## Positive-mode LC-MS metabolites in supernatant of human gastric cancer organoids with fibroblasts and peripheral blood mononuclear cells on chip

This chip culture combined patient-derived gastric cancer organoids with cancer-associated fibroblasts and peripheral blood mononuclear cells, adding immune cells to a reconstructed tumour microenvironment. Culture supernatant was collected from untreated chips and analysed by reversed-phase LC-MS in positive ion mode.

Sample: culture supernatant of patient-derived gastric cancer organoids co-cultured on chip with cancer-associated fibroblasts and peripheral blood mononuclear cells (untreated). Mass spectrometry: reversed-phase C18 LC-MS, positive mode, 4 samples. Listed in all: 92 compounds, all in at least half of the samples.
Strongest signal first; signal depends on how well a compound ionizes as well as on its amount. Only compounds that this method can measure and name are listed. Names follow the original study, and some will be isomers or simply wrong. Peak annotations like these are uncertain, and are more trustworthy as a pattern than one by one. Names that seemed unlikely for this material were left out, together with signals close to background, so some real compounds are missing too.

1. Leucine
2. Phenylalanine
3. Tryptophan
4. Betaine
5. Creatine
6. Tyrosine
7. Choline
8. Valine
9. Proline
10. Nicotinamide
11. Creatinine
12. Nicotinic acid
13. LPC 18:0
14. LPC 18:1
15. Methionine
16. Isovalerylcarnitine
17. Hypoxanthine
18. CAR 3:0
19. Kynurenine
20. Carnitine
21. CAR 2:0
22. Glutamine
23. 4-Hydroxyproline
24. Lysine
25. gamma-Glu-Leu
26. Citrulline
27. N-Acetylserine
28. Pro-Hyp
29. Ornithine
30. gamma-Glu-Val
31. Arginine
32. LPC 14:0
33. CAR 6:0
34. Glycerophosphocholine
35. Pyridoxine
36. Sphingosine
37. LPC O-16:0
38. gamma-Glu-Phe
39. Spermidine
40. N-Acetylgalactosamine
41. Cytidine
42. LPC 20:2
43. Guanosine
44. CAR 16:0
45. CAR 18:1
46. N6,N6-Dimethyllysine
47. 1-Methyladenosine
48. N-Acetyllysine
49. Phe-Val
50. CAR 18:0
51. CAR 16:1
52. Gly-Leu
53. Taurine
54. Asp-Phe
55. LPE 20:4
56. N6-Carboxymethyllysine
57. Sphinganine
58. gamma-Glu-Glu
59. LPC O-18:0
60. CAR 14:0
61. CAR 4:0;OH
62. 5'-Methylthioadenosine
63. Riboflavin
64. Biotin
65. gamma-Glu-Gln
66. Pro-Ala
67. CAR 10:0
68. CAR 8:0
69. CAR 14:1
70. Phe-Gly
71. Leu-Ile
72. Cystine
73. Spermine
74. CAR 12:0
75. Leu-Val
76. Pro-Tyr
77. AMP
78. Lys-Leu
79. N1,N12-Diacetylspermine
80. N-Acetylarginine
81. CAR 18:2
82. N6-Methyladenosine
83. Tyr-Lys
84. CAR 20:4
85. Asp-Trp
86. MG 18:1
87. Arg-Phe
88. 2-Methylguanosine
89. Asn-Gly
90. N1,N8-Diacetylspermidine
91. Kynurenic acid
92. MG 16:0

Leucine and phenylalanine lead by a wide margin, followed by tryptophan, betaine, creatine, tyrosine and choline. Nicotinamide and nicotinic acid both rank among the stronger signals, together with lysophosphatidylcholines 18:0 and 18:1 and a range of acylcarnitines. Because three cell types share the medium and many compounds come from the formulation, no entry can be assigned to a particular cell type.